## Small molecules in dried lateral roots of kava (Piper methysticum) by GC-MS

Lateral roots are the thinner roots branching from the kava crown, and they are often used in commercial kava preparations. Dried lateral roots of the noble cultivar Loa Leka, from Fijian plants over three years old, were extracted in acetone, silylated and profiled by GC-MS. Kavalactones, the sedative lactones of kava, were the main targets.

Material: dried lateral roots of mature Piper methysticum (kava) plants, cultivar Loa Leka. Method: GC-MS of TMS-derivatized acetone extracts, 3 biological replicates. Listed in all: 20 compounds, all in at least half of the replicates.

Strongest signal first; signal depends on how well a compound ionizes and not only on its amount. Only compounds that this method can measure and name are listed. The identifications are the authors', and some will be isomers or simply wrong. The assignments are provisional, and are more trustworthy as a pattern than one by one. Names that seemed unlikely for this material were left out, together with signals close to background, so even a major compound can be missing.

• Dihydromethysticin
• Dihydrokavain
• Bornyl cinnamate
• Kavain
• Desmethoxyyangonin
• Yangonin
• Flavokawain B
• 5,7-Dimethoxyflavanone
• 2',4-Dihydroxy-4',6'-dimethoxychalcone or Pinostrobin
• Flavokawain A
• 1-Cinnamoylpiperidine
• Palmitic acid
• 4',7-Di-O-methylnaringenin
• Hispidin
• 1-(m-Methoxycinnamoyl)pyrrolidine
• Dihydroalatamide
• delta-Cadinol
• 3-Phenylpropanal
• Hydrocinnamic acid
• Squalene

Kavain, desmethoxyyangonin and yangonin follow, with flavokawains and flavanones at lower intensity.